== trans-Urocanic acid ==

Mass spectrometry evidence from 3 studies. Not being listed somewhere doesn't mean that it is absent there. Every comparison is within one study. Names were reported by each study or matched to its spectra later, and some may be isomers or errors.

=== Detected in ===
  oropharynx (Homo sapiens) | 1 study
  urine (Rattus norvegicus) | 1 study
  blood plasma (Rattus norvegicus) | 1 study